DGDG 36:5

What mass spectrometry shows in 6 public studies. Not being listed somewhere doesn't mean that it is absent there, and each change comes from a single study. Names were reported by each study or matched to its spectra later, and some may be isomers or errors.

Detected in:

seedling (Arabidopsis thaliana)  1 study
cultured cells (Chaetoceros tenuissimus)  1 study
seed (Chenopodium album)  1 study
seed (Chenopodium formosanum)  1 study
seed (Chenopodium quinoa)  1 study
leaf (Solanum lycopersicum)  1 study
fruit pericarp (Solanum lycopersicum)  1 study
ocean water column (microbial community)  1 study

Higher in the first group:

SCAMP3 RNAi knockdown vs wild type, in developing secondary xylem scraped from stems of 2-month-old greenhouse-grown hybrid aspen (Populus tremula x tremuloides, clone T89) trees: 1.6× (n=8)
ahp2,3,5 triple mutant vs wild type, without NaCl, in whole 11-day-old Arabidopsis thaliana seedlings grown on agar plates: 1.6× (n=5)